# TG 50:6

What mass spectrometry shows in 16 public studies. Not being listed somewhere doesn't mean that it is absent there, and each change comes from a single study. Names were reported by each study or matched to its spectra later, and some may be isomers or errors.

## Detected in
* cultured cells (Chaetoceros tenuissimus) | 1 study
* seed (Chenopodium album) | 1 study
* seed (Chenopodium quinoa) | 1 study
* cultured cells (Emiliania huxleyi) | 1 study
* blood plasma (Gadus morhua) | 1 study
* Huh7 cells (Homo sapiens) | 1 study
* heart left ventricle (Homo sapiens) | 1 study
* breast milk (Homo sapiens) | 1 study
* esophageal squamous cell carcinoma cells (Homo sapiens) | 1 study
* OVCAR-8 cells (Homo sapiens) | 1 study
* liver (Mus musculus) | 1 study
* heart (Mus musculus) | 1 study
* brown adipose tissue (Mus musculus) | 1 study
* ovary (Mytilus edulis) | 1 study
* testis (Mytilus edulis) | 1 study
* leaf (Solanum lycopersicum) | 1 study
* berry (Vitis vinifera) | 1 study
* ocean water column (microbial community) | 1 study

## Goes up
* Taz knockout vs wild type, both on control chow — heart of mice — 7.5x (n=6)
* hepatocyte PGC-1α4 overexpression vs Alb-Cre control, females on MASLD diet — liver of female mice fed a high-fat, high-fructose, cholesterol-rich diet — 3.3x (n=10)
* hepatocyte PGC-1α4 overexpression vs Alb-Cre control, males on MASLD diet — liver of male mice fed a high-fat, high-fructose, cholesterol-rich diet — 2.4x (n=11)

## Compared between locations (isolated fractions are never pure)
* ovary vs testis — Mytilus edulis — 12x higher (n=43)